## Coumaroyl hexoside

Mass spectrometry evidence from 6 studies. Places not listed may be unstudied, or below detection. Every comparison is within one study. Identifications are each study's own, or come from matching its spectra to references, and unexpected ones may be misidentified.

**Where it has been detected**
• leaf (Camellia sinensis)	1 study
• fruit (Fragaria x ananassa)	1 study
• leaf (Medicago sativa)	1 study
• leaf (Vitis vinifera)	1 study
• berry (Vitis vinifera)	1 study
• fermented vegetable (microbial community with Brassica napus with Allium chrysanthum)	1 study

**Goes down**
• fermentation day 5 vs day 0 [Huang Suan fermented vegetable made from young rapeseed pods and Allium chrysanthum]: 30-fold (n=3)
• fermentation day 10 vs day 0 [Huang Suan fermented vegetable made from young rapeseed pods and Allium chrysanthum]: 90-fold (n=3)
• fermentation day 15 vs day 0 [Huang Suan fermented vegetable made from young rapeseed pods and Allium chrysanthum]: 96-fold (n=3)
• fermentation day 20 vs day 0 [Huang Suan fermented vegetable made from young rapeseed pods and Allium chrysanthum]: 84-fold (n=3)